Metabolites in the gut-free body of 15-day-old Drosophila melanogaster fed BY4743 yeast (negative-mode LC-MS)

Adult Oregon K fruit flies were raised on the laboratory yeast strain BY4743 as their diet. At 15 days of age, the gut was removed and the rest of the body (carcass, including head and fat body) was extracted for untargeted LC-MS metabolomics. BY4743 is the diploid reference strain behind the yeast deletion collection, so these flies serve as the control diet group for flies fed aging-associated deletion strains.

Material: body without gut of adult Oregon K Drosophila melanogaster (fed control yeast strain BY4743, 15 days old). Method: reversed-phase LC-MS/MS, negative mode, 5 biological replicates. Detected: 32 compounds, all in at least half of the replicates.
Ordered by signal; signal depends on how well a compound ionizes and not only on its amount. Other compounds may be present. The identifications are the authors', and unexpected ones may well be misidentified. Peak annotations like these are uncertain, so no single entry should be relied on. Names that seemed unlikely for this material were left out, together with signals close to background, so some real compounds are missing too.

Palmitoleic acid; Linoleic acid; Vaccenic acid; Myristic acid; Lauric acid; Inosine; Palmitic acid; Xanthurenic acid; Uric acid; Isoxanthopterin; Guanosine; Isoleucine; Stearic acid.
Hypoxanthine; IMP; Taurine; NAD+; N-Acetylhistamine; Adenosine; Heptadecanoic acid; 3-Hydroxykynurenine; PE 36:3; Riboflavin; PE 34:1; Xanthosine; 5'-Methylthioadenosine.
Uracil; Arachidic acid; Kynurenic acid; Urocanic acid; Behenic acid; Phosphoenolpyruvic acid.

Free fatty acids lead the list, led by palmitoleic, linoleic and vaccenic acids. Pigment and tryptophan–ommochrome pathway metabolites such as xanthurenic acid, 3-hydroxykynurenine and isoxanthopterin appear alongside uric acid and other purine catabolites, which fits a carcass that still includes the head and eyes.